**DGCC 36:6**

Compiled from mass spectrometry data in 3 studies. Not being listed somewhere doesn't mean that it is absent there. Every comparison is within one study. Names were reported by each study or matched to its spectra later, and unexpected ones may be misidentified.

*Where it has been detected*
• cultured cells (Emiliania huxleyi) | 1 study
• cultured cells (Gephyrocapsa oceanica) | 1 study
• ocean water column (microbial community) | 1 study